**LPC 22:1**

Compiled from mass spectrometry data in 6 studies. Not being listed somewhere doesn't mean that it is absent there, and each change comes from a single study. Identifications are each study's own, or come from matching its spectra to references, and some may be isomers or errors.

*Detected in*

  blood plasma (Homo sapiens) [2 studies]
  esophageal squamous cell carcinoma cells (Homo sapiens) [1 study]
  blood serum (Homo sapiens) [1 study]
  blood plasma (Mus musculus) [1 study]
  feces (Mus musculus) [1 study]